Polar metabolites in rosette leaves of wild-type Arabidopsis thaliana Col-0

Mature, pre-bolting rosette leaves were harvested from 35-day-old wild-type Columbia plants grown in short days, two hours into the light period. They served as controls for a study of mutants in lower glycolysis, the steps from 3-phosphoglycerate to pyruvate catalysed by phosphoglycerate mutase, enolase and pyruvate kinase. Polar metabolites were extracted in methanol, derivatized and profiled by gas chromatography–mass spectrometry.

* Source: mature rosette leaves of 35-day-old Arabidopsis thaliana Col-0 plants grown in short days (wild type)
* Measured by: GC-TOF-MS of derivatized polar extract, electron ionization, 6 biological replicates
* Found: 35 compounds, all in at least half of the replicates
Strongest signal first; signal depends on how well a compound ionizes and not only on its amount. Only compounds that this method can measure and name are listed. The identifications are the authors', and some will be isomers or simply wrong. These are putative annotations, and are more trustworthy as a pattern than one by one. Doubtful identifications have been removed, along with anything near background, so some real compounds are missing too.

Glycine; Glutamic acid; Proline; Serine; Ribose; Glucose; Fumaric acid; Glutamine; Succinic acid; Fructose; Inositol; Tyrosine; Putrescine; Urea; Aspartic acid; Phenylalanine.
Mannose; Spermidine; Valine; Asparagine; Alanine; Isoleucine; Pyruvic acid; Fucose; Isocitric acid; Malic acid; Lysine; Tyramine; Glyceric acid; Gluconolactone; Ribose 5-phosphate; Aconitic acid.
Glycerol; Pyroglutamic acid; Nicotinic acid.

The photorespiratory amino acids glycine and serine rank near the top with glutamate, glutamine and proline, which fits leaves sampled in the light. Fumaric acid ranks well above malic acid. GC-MS peak intensities depend on each compound's ionization and derivatization response, so cross-compound ranks are only approximate.